**Lipids identified in Mycolicibacterium smegmatis mc2 155 cells**

Mycolicibacterium smegmatis is a fast-growing soil relative of the tuberculosis bacterium and an obligate aerobe. In sealed cultures it uses up its oxygen and enters a non-growing hypoxic state. This list names lipids identified by liquid chromatography–mass spectrometry in cell extracts pooled across growth stages. It covers wild-type cells and knockdown strains with reduced acetate kinase (acetate production) or reduced glyceride synthesis.

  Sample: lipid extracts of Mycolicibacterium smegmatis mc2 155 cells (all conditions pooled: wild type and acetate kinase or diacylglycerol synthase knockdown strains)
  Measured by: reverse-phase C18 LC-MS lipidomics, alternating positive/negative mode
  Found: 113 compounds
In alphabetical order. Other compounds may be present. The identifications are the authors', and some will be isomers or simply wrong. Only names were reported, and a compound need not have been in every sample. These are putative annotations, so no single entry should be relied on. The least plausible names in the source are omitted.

  CL 16:0_16:0_16:0_16:1
  CL 16:0_16:0_16:0_18:1
  CL 16:0_16:0_16:1_16:1
  CL 16:0_16:0_16:1_18:1
  CL 16:0_16:1_16:1_18:1
  CL 16:0_16:1_18:0_18:1
  CL 16:0_16:1_18:1_18:1
  CL 16:1_16:1_18:1_18:1
  CL 16:1_18:0_18:1_18:1
  CL 16:1_18:1_18:1_18:1
  CL 63:1
  CL 63:2
  CL 65:1
  CL 65:2
  CL 67:1
  CL 67:2
  CL 68:1
  CL 69:1
  CL 69:2
  CL 70:2
  CL 72:2
  DG 14:0_16:0
  DG 14:0_16:1
  DG 16:0_16:0
  DG 16:0_16:1
  DG 16:0_18:1
  DG 16:0_19:0
  DG 16:1_16:1
  DG 16:1_18:1
  DG 16:1_19:0
  DG 18:0_18:1
  DG 18:1_18:1
  DG 18:1_19:0
  DG 32:2
  DG 34:0
  DG 37:0
  LPA 16:0
  LPA 18:1
  LPE 16:0
  LPE 16:1
  LPE 18:0
  LPE 18:1
  LPE 19:0
  LPI 16:0
  Lyso-PIM2 16:0
  Lyso-PIM2 19:0
  Menaquinone-9
  MG 16:0
  MG 16:1
  MG 18:0
  MG 18:1
  MG 19:0
  PA 16:0_16:0
  PA 16:0_16:1
  PA 16:1_18:1
  PA 32:0
  PA 34:1
  PA 35:0
  PE 16:0_16:0
  PE 16:0_16:1
  PE 16:0_18:0
  PE 16:0_18:1
  PE 16:0_19:0
  PE 16:1_16:1
  PE 16:1_18:1
  PE 16:1_19:0
  PE 18:0_18:1
  PE 18:0_19:0
  PE 18:1_19:0
  PE 36:0
  PG 16:0_16:0
  PG 16:0_16:1
  PG 16:0_18:0
  PG 16:0_18:1
  PG 16:1_16:1
  PG 16:1_18:1
  PG 16:1_19:0
  PG 18:1_19:0
  PG 33:0
  PG 33:1
  PG 35:0
  PG 36:0
  PG 37:0
  PI 16:0_16:0
  PI 16:0_18:0
  PI 16:0_19:0
  PI 33:0
  PI 36:0
  PIM2Ac2 70:0
  TG 14:0_16:0_16:1
  TG 14:0_16:0_19:0
  TG 16:0_16:0_16:1
  TG 16:0_16:0_19:0
  TG 16:0_16:1_16:1
  TG 16:0_16:1_17:0
  TG 16:0_16:1_18:0
  TG 16:0_16:1_18:1
  TG 16:0_16:1_19:0
  TG 16:0_18:0_18:0
  TG 16:0_18:0_18:1
  TG 16:0_18:0_19:0
  TG 16:0_19:0_19:0
  TG 16:1_16:1_18:1
  TG 16:1_16:1_19:0
  TG 16:1_18:0_18:1
  TG 16:1_18:1_18:1
  TG 16:1_18:1_19:0
  TG 18:0_18:1_19:0
  TG 55:0
  TG 56:0
  TG 56:1
  TG 57:0
  TG 57:1

The membrane phospholipids found in mycobacteria are here, including cardiolipin, phosphatidylethanolamine, phosphatidylglycerol, phosphatidylinositol and acylated phosphatidylinositol mannosides. Many species carry a 19:0 chain, which in mycobacteria is most likely tuberculostearic acid (10-methyloctadecanoic acid). Triacylglycerols, the glycerides stored in lipid droplets, are well represented, and menaquinone-9, the respiratory quinone, was also identified.